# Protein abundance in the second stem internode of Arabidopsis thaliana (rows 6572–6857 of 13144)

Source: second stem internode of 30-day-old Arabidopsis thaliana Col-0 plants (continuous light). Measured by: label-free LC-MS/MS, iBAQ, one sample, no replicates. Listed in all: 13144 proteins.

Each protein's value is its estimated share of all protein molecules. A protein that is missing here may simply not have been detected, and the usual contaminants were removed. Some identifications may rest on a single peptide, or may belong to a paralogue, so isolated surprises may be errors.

| gene | description | share (ppm) |
| --- | --- | --- |
| RRP41 | Exosome complex component RRP41 homolog | 5.7 |
| At1g12760 | E3 ubiquitin-protein ligase At1g12760 | 5.7 |
| At1g04990 | Zinc finger CCCH domain-containing protein 3 | 5.7 |
| At3g24530 | AAA-type ATPase family protein / ankyrin repeat family protein | 5.7 |
| At3g08890 | DUF538 family protein | 5.7 |
| UBP10 | Ubiquitin carboxyl-terminal hydrolase 10 | 5.7 |
| At5g54830 | Cytochrome b561, DM13 and DOMON domain-containing protein At5g54830 | 5.7 |
| RPI4 | Probable ribose-5-phosphate isomerase 4, chloroplastic | 5.7 |
| PME25 | Probable pectinesterase/pectinesterase inhibitor 25 | 5.7 |
| LCB2a | Long chain base biosynthesis protein 2a | 5.7 |
| MED8 | Mediator of RNA polymerase II transcription subunit 8 | 5.7 |
| MYOB1 | Myosin-binding protein 1 | 5.7 |
| At3g15220 | non-specific serine/threonine protein kinase | 5.7 |
| At3g08910 | J domain-containing protein | 5.7 |
| HDA6 | Histone deacetylase 6 | 5.7 |
| At3g01860 | Uncharacterized protein At3g01860 | 5.7 |
| CIP4.1 |  | 5.7 |
| RPS15AE | Small ribosomal subunit protein uS8my | 5.7 |
| At5g37980 | Enoyl reductase (ER) domain-containing protein | 5.7 |
| PTI13 | PTI1-like tyrosine-protein kinase 3 | 5.7 |
| At1g27752 | Ubiquitin system component Cue protein | 5.7 |
| At3g05070 | At3g05070 | 5.7 |
| At4g18230 | UDP-N-acetylglucosamine transferase subunit ALG14 | 5.7 |
| At3g60910 | S-adenosyl-L-methionine-dependent methyltransferases superfamily protein | 5.7 |
| MCD1 | Protein MULTIPLE CHLOROPLAST DIVISION SITE 1 | 5.7 |
| At1g28670 | GDSL esterase/lipase At1g28670 | 5.7 |
| At2g35800 | EF-hand domain-containing protein | 5.7 |
| At4g22490 | RCc3-like protein | 5.7 |
| At4g14600 | Bet1-like protein At4g14600 | 5.7 |
| At2g33435 | (thale cress) hypothetical protein | 5.6 |
| SBH1 | Sphinganine C4-monooxygenase 1 | 5.6 |
| TPS9 | Probable alpha,alpha-trehalose-phosphate synthase [UDP-forming] 9 | 5.6 |
| At5g44710 | Small ribosomal subunit protein mS33 | 5.6 |
| MES9 | Methylesterase 9 | 5.6 |
| AT1G70880 |  | 5.6 |
| LWD1 | WD repeat-containing protein LWD1 | 5.6 |
| ICR5 | Interactor of constitutive active ROPs 5 | 5.6 |
| OFUT16 | O-fucosyltransferase 16 | 5.6 |
| At5g40830 | S-adenosyl-L-methionine-dependent methyltransferases superfamily protein | 5.6 |
| DPBF3 | ABSCISIC ACID-INSENSITIVE 5-like protein 2 | 5.6 |
| CKL8 | Casein kinase 1-like protein 8 | 5.6 |
| SKM1 | Leucine-rich repeat receptor-like serine/threonine-protein kinase SKM1 | 5.6 |
| TNO1 | Trans-Golgi network-localized SYP41-interacting protein 1 | 5.6 |
| AUG7 | AUGMIN subunit 7 | 5.6 |
| CPK6 | Calcium-dependent protein kinase 6 | 5.6 |
| At3g50860 | AP-3 complex subunit sigma | 5.6 |
| PRP40C | Pre-mRNA-processing protein 40C | 5.6 |
| RPT6B | 26S proteasome regulatory subunit 8 homolog B | 5.6 |
| VLN1 | Villin-1 | 5.6 |
| JMJ21 | Lysine-specific demethylase JMJ21 | 5.6 |
| PHF1 | SEC12-like protein 1 | 5.6 |
| At1g26750 | Small ribosomal subunit protein mS23 | 5.6 |
| CAF1-7 | Probable CCR4-associated factor 1 homolog 7 | 5.6 |
| At1g73940 | (thale cress) hypothetical protein | 5.6 |
| PNP2 | Polyribonucleotide nucleotidyltransferase 2, mitochondrial | 5.6 |
| AT1G14130 |  | 5.6 |
| AT5G35690 |  | 5.6 |
| At1g75210 | Cytosolic IMP-GMP specific 5-nucleotidase, putative | 5.6 |
| At3g20720 | Amino-terminal region of chorein | 5.6 |
| At1g52420 | (thale cress) hypothetical protein | 5.6 |
| MED18 | Mediator of RNA polymerase II transcription subunit 18 | 5.6 |
| At4g33540 | Metallo-beta-lactamase family protein | 5.6 |
| APR1 | 5'-adenylylsulfate reductase 1, chloroplastic | 5.6 |
| RPS16B | Small ribosomal subunit protein uS9y | 5.6 |
| At1g51580 | (thale cress) hypothetical protein | 5.6 |
| At1g15410 | Uncharacterized protein At1g15410 | 5.6 |
| At4g35750 | AT4G35750 protein | 5.6 |
| At1g21400 | 2-oxoisovalerate dehydrogenase subunit alpha 1, mitochondrial | 5.6 |
| At1g05960 | ARM repeat superfamily protein | 5.6 |
| KELP | RNA polymerase II transcriptional coactivator KELP | 5.5 |
| At3g13940 | DNA binding / DNA-directed RNA polymerase | 5.5 |
| At1g04555 | Transmembrane protein | 5.5 |
| AT3G62650 |  | 5.5 |
| CSU2 | Protein COP1 SUPPRESSOR 2 | 5.5 |
| AT2G40120 |  | 5.5 |
| RPN8B | 26S proteasome non-ATPase regulatory subunit 7 homolog B | 5.5 |
| PBL19 | Probable serine/threonine-protein kinase PBL19 | 5.5 |
| TPPG | Probable trehalose-phosphate phosphatase G | 5.5 |
| At3g07690 | Glycerol-3-phosphate dehydrogenase [NAD(+)] At3g07690, cytosolic | 5.5 |
| At3g07580 | Uncharacterized protein | 5.5 |
| RAF20 | RAF-like serine/threonine-protein kinase 20 | 5.5 |
| At1g53345 | DHHA1 domain protein | 5.5 |
| PMP22 | Peroxisomal membrane protein PMP22 | 5.5 |
| PAD4 | Lipase-like PAD4 | 5.5 |
| STKL1 | Transcription factor STKL1 | 5.5 |
| PUX9 | Plant UBX domain-containing protein 9 | 5.5 |
| ATRPAC42 |  | 5.5 |
| XPO1B | Protein EXPORTIN 1B | 5.5 |
| At1g64950 | Cytochrome P450 | 5.5 |
| AT5G37480 |  | 5.5 |
| At5g14450 | GDSL esterase/lipase At5g14450 | 5.5 |
| At1g68070 | RING-type E3 ubiquitin transferase | 5.5 |
| GC2 | Golgin candidate 2 | 5.5 |
| RGLG3 | E3 ubiquitin-protein ligase RGLG3 | 5.5 |
| PAM71 | Protein PAM71, chloroplastic | 5.5 |
| At2g39725 | (thale cress) hypothetical protein | 5.5 |
| CYP71B13 | Cytochrome P450 71B13 | 5.5 |
| PIP5K5 | Phosphatidylinositol 4-phosphate 5-kinase 5 | 5.5 |
| YAO | U3 snoRNP-associated protein-like YAO | 5.5 |
| CID3 | Polyadenylate-binding protein-interacting protein 3 | 5.5 |
| GULLO5 | L-gulonolactone oxidase 5 | 5.5 |
| PCMP-H38 | Pentatricopeptide repeat-containing protein At5g48910 | 5.5 |
| IRX15-L | Protein IRX15-LIKE | 5.5 |
| COBL7 | COBRA-like protein 7 | 5.5 |
| TOM20-4 | Mitochondrial import receptor subunit TOM20-4 | 5.5 |
| DOF5.4 | Dof zinc finger protein DOF5.4 | 5.5 |
| At1g54610 | Probable serine/threonine-protein kinase At1g54610 | 5.5 |
| LCD | L-cysteine desulfhydrase | 5.5 |
| BGAL17 | Beta-galactosidase 17 | 5.5 |
| At1g73200 | SMP-LTD domain-containing protein | 5.5 |
| At5g11640 | Thioredoxin superfamily protein | 5.5 |
| At1g32928 | Avr9/Cf-9 rapidly elicited protein | 5.5 |
| STY8 | Serine/threonine-protein kinase STY8 | 5.5 |
| RS40 | Serine/arginine-rich splicing factor RS40 | 5.5 |
| ARPC2A | Actin-related protein 2/3 complex subunit 2A | 5.5 |
| At1g05070 | At1g05070/T7A14_6 | 5.4 |
| At1g75420 | UDP-Glycosyltransferase superfamily protein | 5.4 |
| At3g27400 | Putative pectate lyase 11 | 5.4 |
| At1g70190 | F20P5.9 protein | 5.4 |
| At5g16060 | COX assembly mitochondrial protein | 5.4 |
| At5g65685 | starch synthase | 5.4 |
| PDP1 | PWWP domain-containing protein 1 | 5.4 |
| RNR1 | Ribonucleoside-diphosphate reductase large subunit | 5.4 |
| DRT111 | DNA-damage-repair/toleration protein 111 | 5.4 |
| CYCT1-5 | Cyclin-T1-5 | 5.4 |
| At3g17365 | S-adenosyl-L-methionine-dependent methyltransferases superfamily protein | 5.4 |
| OCT5 | Organic cation/carnitine transporter 5 | 5.4 |
| At4g21570 | Organic solute transporter ostalpha protein (DUF300) | 5.4 |
| At5g65300 | Uncharacterized protein | 5.4 |
| At2g15900 | Sorting nexin-13 | 5.4 |
| CRK5 | CDPK-related kinase 5 | 5.4 |
| MES14 | Putative methylesterase 14, chloroplastic | 5.4 |
| At2g01870 | At2g01870 | 5.4 |
| TIFY3B | Protein TIFY 3B | 5.4 |
| At2g01755 | DUF7734 domain-containing protein | 5.4 |
| At5g61530 | Uncharacterized Rho GTPase-activating protein At5g61530 | 5.4 |
| At3g07790 | (thale cress) hypothetical protein | 5.4 |
| AT3G49990 |  | 5.4 |
| ARI5 | Probable E3 ubiquitin-protein ligase ARI5 | 5.4 |
| ULP2B | Probable ubiquitin-like-specific protease 2B | 5.4 |
| LOX5 | Linoleate 9S-lipoxygenase 5 | 5.4 |
| RBL4 | RHOMBOID-like protein 4 | 5.4 |
| At1g03140 | Pre-mRNA-splicing factor 18 | 5.4 |
| HCC2 | Protein SCO1 homolog 2, mitochondrial | 5.4 |
| ARL8C | ADP-ribosylation factor-like protein 8c | 5.4 |
| AT3G58110 |  | 5.4 |
| At1g28510 | (thale cress) hypothetical protein | 5.4 |
| UBC32 | Ubiquitin-conjugating enzyme E2 32 | 5.4 |
| AT5G50340 |  | 5.4 |
| PGPP1 | Phosphatidylglycerophosphate phosphatase 1, chloroplastic/mitochondrial | 5.4 |
| At1g30820 | CTP synthase | 5.4 |
| BIO2 | Biotin synthase, mitochondrial | 5.4 |
| RUS2 | Protein root UVB sensitive 2, chloroplastic | 5.4 |
| SHH2 | Protein SAWADEE HOMEODOMAIN HOMOLOG 2 | 5.3 |
| At4g22270 | Uncharacterized protein AT4g22270 | 5.3 |
| TAR2 | Tryptophan aminotransferase-related protein 2 | 5.3 |
| At3g16200 | DNA-directed RNA polymerase subunit beta | 5.3 |
| At1g33170 | Probable methyltransferase PMT18 | 5.3 |
| At5g15270 | RNA-binding KH domain-containing protein | 5.3 |
| CP2 | 2-oxoglutarate and iron-dependent oxygenase domain-containing protein CP2 | 5.3 |
| AAE2 | Isovalerate--CoA ligase AAE2 | 5.3 |
| At3g12030 | Calcium load-activated calcium channel | 5.3 |
| GT-3B | Trihelix transcription factor GT-3b | 5.3 |
| At3g01920 | Threonylcarbamoyl-AMP synthase | 5.3 |
| MAP70.5 | Microtubule-associated protein 70-5 | 5.3 |
| At1g61690 | At1g61690 | 5.3 |
| At5g57270 | Core-2/I-branching beta-1,6-N-acetylglucosaminyltransferase family protein | 5.3 |
| NBR1 | Protein NBR1 homolog | 5.3 |
| At2g31740 | S-adenosyl-L-methionine-dependent methyltransferases superfamily protein | 5.3 |
| At1g09800 | tRNA pseudouridine synthase | 5.3 |
| ATC401 | Pentatricopeptide repeat-containing protein At5g21222 | 5.3 |
| SCC3 | Sister-chromatid cohesion protein 3 | 5.3 |
| LPP3 | Putative lipid phosphate phosphatase 3, chloroplastic | 5.3 |
| At3g15350 | AT3g15350/K7L4_15 | 5.3 |
| CPI1 | Cycloeucalenol cycloisomerase | 5.3 |
| RBL | Protein RBL | 5.3 |
| INH3 | Protein phosphatase 1 regulatory subunit INH3 | 5.3 |
| BRCC36B |  | 5.3 |
| HEXO2 | Beta-hexosaminidase 2 | 5.3 |
| At1g15280 | Uncharacterized protein At1g15280 | 5.3 |
| ABCB2 | ABC transporter B family member 2 | 5.3 |
| At5g22040 | At5g22040 | 5.3 |
| PME41 | Probable pectinesterase/pectinesterase inhibitor 41 | 5.3 |
| SMXL6 | Protein SMAX1-LIKE 6 | 5.3 |
| PIPC | SMR domain-containing protein At5g58720 | 5.3 |
| At5g63440 | UPF0235 protein At5g63440 | 5.3 |
| At1g27900 | Probable pre-mRNA-splicing factor ATP-dependent RNA helicase DEAH4 | 5.3 |
| AT3G01740 |  | 5.3 |
| At1g75130 | Putative cytochrome P450 | 5.3 |
| At4g30620 | Nucleoid-associated protein At4g30620, chloroplastic | 5.3 |
| At1g26170 | ARM repeat superfamily protein | 5.3 |
| At2g17540 | At2g17540 | 5.3 |
| AUG5 | AUGMIN subunit 5 | 5.3 |
| CXE13 | Probable carboxylesterase 13 | 5.2 |
| DTX44 | Protein DETOXIFICATION 44, chloroplastic | 5.2 |
| At4g27900 | CCT motif family protein | 5.2 |
| IRX10L | Probable beta-1,4-xylosyltransferase IRX10L | 5.2 |
| At2g26110 | Uncharacterized protein At2g26110 | 5.2 |
| At4g26480 | KH domain-containing protein At4g26480 | 5.2 |
| FDM1 | Factor of DNA methylation 1 | 5.2 |
| At3g56210 | ARM repeat superfamily protein | 5.2 |
| LHT1 | Lysine histidine transporter 1 | 5.2 |
| PTB | Polypyrimidine tract-binding protein homolog 1 | 5.2 |
| AT3G60310 |  | 5.2 |
| At1g53710 | Calcineurin-like metallo-phosphoesterase superfamily protein | 5.2 |
| AT5G38600 |  | 5.2 |
| At4g18970 | GDSL esterase/lipase At4g18970 | 5.2 |
| NAC073 | NAC domain-containing protein 73 | 5.2 |
| GCS1 | Mannosyl-oligosaccharide glucosidase GCS1 | 5.2 |
| FRO7 | Ferric reduction oxidase 7, chloroplastic | 5.2 |
| SDH4 | Succinate dehydrogenase subunit 4, mitochondrial | 5.2 |
| At3g28750 | Uncharacterized protein | 5.2 |
| At4g10955 | GDSL esterase/lipase At4g10955 | 5.2 |
| ACBP3 | Acyl-CoA-binding domain-containing protein 3 | 5.2 |
| RRP44A | Exosome complex exonuclease RRP44 homolog A | 5.2 |
| COBL9 | COBRA-like protein 9 | 5.2 |
| At5g43440 | 1-aminocyclopropane-1-carboxylate oxidase homolog 9 | 5.2 |
| AT3G10680 |  | 5.2 |
| ARC5 | Dynamin-like protein ARC5 | 5.2 |
| RLP32 | Receptor-like protein 32 | 5.2 |
| RIPK | Serine/threonine-protein kinase RIPK | 5.2 |
| KAPP | Protein phosphatase 2C 70 | 5.2 |
| At4g07390 | Mannose-P-dolichol utilization defect 1 protein homolog 2 | 5.2 |
| LDL1 | Lysine-specific histone demethylase 1 homolog 1 | 5.2 |
| ADT3 | Arogenate dehydratase 3, chloroplastic | 5.2 |
| At2g05260 | (thale cress) hypothetical protein | 5.2 |
| At1g80120 | Protein LURP-one-related 5 | 5.2 |
| CUV | Pre-mRNA-splicing factor ATP-dependent RNA helicase DEAH7 | 5.2 |
| At3g54570 | (thale cress) hypothetical protein | 5.2 |
| UBA1A | UBP1-associated proteins 1A | 5.2 |
| NUP96 | Nuclear pore complex protein NUP96 | 5.2 |
| MUR3 | Xyloglucan galactosyltransferase MUR3 | 5.1 |
| HOS1 | E3 ubiquitin-protein ligase HOS1 | 5.1 |
| At2g37160 | Uncharacterized protein At2g37160 | 5.1 |
| SRT2 | NAD-dependent protein deacylase SRT2 | 5.1 |
| At1g14300 | Protein HGH1 homolog | 5.1 |
| AT1G07135 |  | 5.1 |
| WAK1 | Wall-associated receptor kinase 1 | 5.1 |
| SLAH2 | S-type anion channel SLAH2 | 5.1 |
| LSH5 | Protein LIGHT-DEPENDENT SHORT HYPOCOTYLS 5 | 5.1 |
| At2g01370 | Probable transcription factor At2g01370 | 5.1 |
| At3g58760 | Integrin-linked protein kinase family | 5.1 |
| At3g53100 | GDSL esterase/lipase At3g53100 | 5.1 |
| At2g42975 | (thale cress) hypothetical protein | 5.1 |
| At5g19850 | AB hydrolase-1 domain-containing protein | 5.1 |
| YY1 | Zinc finger transcription factor YY1 | 5.1 |
| LAX1 | Auxin transporter-like protein 1 | 5.1 |
| HIPP34 | Heavy metal-associated isoprenylated plant protein 34 | 5.1 |
| At3g19740 | P-loop containing nucleoside triphosphate hydrolases superfamily protein | 5.1 |
| At2g24690 | B3 domain-containing protein REM-like 1 | 5.1 |
| At4g38370 | Phosphoglycerate mutase family protein | 5.1 |
| AT4G38500 |  | 5.1 |
| At1g77480 | Aspartic proteinase Asp1 | 5.1 |
| At1g60690 | Probable aldo-keto reductase 3 | 5.1 |
| KPHMT2 | 3-methyl-2-oxobutanoate hydroxymethyltransferase 2, mitochondrial | 5.1 |
| TIM21 | Probable mitochondrial import inner membrane translocase subunit TIM21 | 5.1 |
| PRORP1 | Proteinaceous RNase P 1, chloroplastic/mitochondrial | 5.1 |
| AT1G33330 |  | 5.1 |
| At5g55125 | Ribosomal protein L31 | 5.1 |
| LON2 | Lon protease homolog 2, peroxisomal | 5.1 |
| At2g04865 | Protein MAIN-LIKE 2 | 5.1 |
| OFUT9 | O-fucosyltransferase 9 | 5.1 |
| At5g06360 | Ribosome biogenesis protein NSA2 homolog | 5.1 |
| OM64 | Outer envelope protein 64, mitochondrial | 5.1 |
| At4g17650 | (thale cress) hypothetical protein | 5.1 |
| ABCB21 | ABC transporter B family member 21 | 5 |
| AT5G64910 |  | 5 |
| TAF15 | Transcription initiation factor TFIID subunit 15 | 5 |
| DUF1 | DUF724 domain-containing protein 1 | 5 |
| At2g01610 | Pectinesterase inhibitor domain-containing protein | 5 |
| RTNLB14 | Reticulon-like protein B14 | 5 |
| TRM11 |  | 5 |
| FAX6 | Protein FATTY ACID EXPORT 6 | 5 |
| HAB2 | Protein phosphatase 2C 7 | 5 |
| MAP70.2 | Microtubule-associated protein 70-2 | 5 |
| HVA22I | HVA22-like protein i | 5 |
| PLC7 | Phosphoinositide phospholipase C 7 | 5 |
| HPAT3 | Hydroxyproline O-arabinosyltransferase 3 | 5 |
| TSC10A | 3-dehydrosphinganine reductase TSC10A | 5 |
| At3g55605 | At3g55605 | 5 |
| BRM | ATP-dependent helicase BRM | 5 |
| At2g36430 | (thale cress) hypothetical protein | 5 |
| THO5B | THO complex subunit 5B | 5 |
| NUP133 | Nuclear pore complex protein NUP133 | 5 |
| At5g55050 | GDSL esterase/lipase At5g55050 | 5 |
| EXO70B1 | Exocyst complex component EXO70B1 | 5 |